# TG 12:0_16:0_18:2

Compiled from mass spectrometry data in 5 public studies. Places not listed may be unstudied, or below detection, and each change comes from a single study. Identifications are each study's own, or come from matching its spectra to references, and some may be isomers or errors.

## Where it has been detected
blood plasma (Homo sapiens); 1 study
breast milk (Homo sapiens); 1 study
skin wound (Mus musculus); 1 study
skin (Mus musculus); 1 study
liver (Mus musculus); 1 study